Title: Small molecules detected in differentiated human HepaRG liver cells after 1 h of solvent control treatment (positive ion mode)

Differentiated HepaRG cells, a human hepatic line, were exposed to 0.1% DMSO for 1 hour as the solvent control in a time-course study of the pesticide tebufenpyrad. Tebufenpyrad inhibits mitochondrial complex I. Cell lysates were analysed by reversed-phase liquid chromatography–mass spectrometry in positive ion mode.

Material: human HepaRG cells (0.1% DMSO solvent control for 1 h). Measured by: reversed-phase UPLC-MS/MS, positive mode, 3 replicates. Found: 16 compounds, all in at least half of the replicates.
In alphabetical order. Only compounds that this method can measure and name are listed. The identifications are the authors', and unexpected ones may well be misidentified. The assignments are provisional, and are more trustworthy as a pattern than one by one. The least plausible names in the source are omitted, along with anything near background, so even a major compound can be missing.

Carnitine; Glutamic acid; Glutamine; Glutathione disulfide; Hypoxanthine; Kynurenine; Leucine; LPC 16:0 (tentative); LPC 18:2; LPE 18:2 (tentative); LPE 20:4 (tentative); Nicotinamide; Phenylalanine; PI 16:0_20:4 (tentative); Serine; Tyrosine.

The compounds detected include amino acids, carnitine, oxidized glutathione and nicotinamide. Lysophospholipids with palmitoyl, linoleoyl and arachidonoyl chains are also detected.